**Polar metabolites in a Yellowstone hot spring microbial mat at midday (12:30 h)**

Cores of the top 5 mm of a chlorophototrophic microbial mat were taken from the 58–62 °C effluent channel of Mushroom Spring, Yellowstone National Park, and frozen on site. This layer holds the green photosynthetic zone, dominated by the cyanobacterium Synechococcus, and the orange-red undermat, rich in filamentous anoxygenic phototrophs such as Roseiflexus. Intracellular and extracellular polar metabolites were extracted together, converted to trimethylsilyl derivatives and identified by untargeted GC-MS.

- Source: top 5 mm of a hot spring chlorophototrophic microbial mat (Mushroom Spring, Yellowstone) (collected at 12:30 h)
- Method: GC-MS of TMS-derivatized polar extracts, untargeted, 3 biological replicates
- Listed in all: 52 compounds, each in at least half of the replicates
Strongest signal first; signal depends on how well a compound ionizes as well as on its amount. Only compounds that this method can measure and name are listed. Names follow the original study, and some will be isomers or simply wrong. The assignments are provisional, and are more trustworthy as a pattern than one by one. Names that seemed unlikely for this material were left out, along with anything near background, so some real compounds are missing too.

| rank | metabolite |
| --- | --- |
| 1 | Phosphate |
| 2 | Glutamic acid |
| 3 | Adenosine |
| 4 | Trehalose |
| 5 | Xylose |
| 6 | Glutamine |
| 7 | Valine |
| 8 | Serine |
| 9 | Lactic acid |
| 10 | Ribose |
| 11 | Inosine |
| 12 | Lysine |
| 13 | Glycine |
| 14 | 3-Phosphoglyceric acid |
| 15 | Threonine |
| 16 | Citric acid |
| 17 | 2-Hydroxyglutaric acid |
| 18 | Succinic acid |
| 19 | Phenylalanine |
| 20 | Adenine |
| 21 | Nicotinic acid |
| 22 | Glycerol 3-phosphate |
| 23 | Glucose 6-phosphate |
| 24 | Phosphoenolpyruvic acid |
| 25 | 2-Methylcitric acid |
| 26 | Tyrosine |
| 27 | Ornithine |
| 28 | Oxalic acid |
| 29 | Uracil |
| 30 | Maltotriose |
| 31 | Sucrose |
| 32 | Glycolic acid |
| 33 | Urea |
| 34 | Fumaric acid |
| 35 | Glucopyranose |
| 36 | Thymine |
| 37 | Inositol phosphate |
| 38 | Glyceric acid |
| 39 | 2,4-Dihydroxypteridine |
| 40 | Benzoic acid |
| 41 | Fructose |
| 42 | Maltose |
| 43 | Dihydroxyacetone phosphate |
| 44 | 2-Oxoglutaric acid |
| 45 | Asparagine |
| 46 | Homoserine |
| 47 | Hypoxanthine |
| 48 | Cysteine |
| 49 | 3-Hydroxybutyric acid |
| 50 | Malic acid |
| 51 | Pyruvic acid |
| 52 | 3-Hydroxyvaleric acid |

Glutamate, adenosine and the disaccharide trehalose, a common compatible solute in cyanobacteria, rank just below free phosphate. Part of the phosphate signal in GC-MS of silylated extracts can come from breakdown of phosphorylated metabolites during sample handling, so its rank is not a clean measure of the free pool.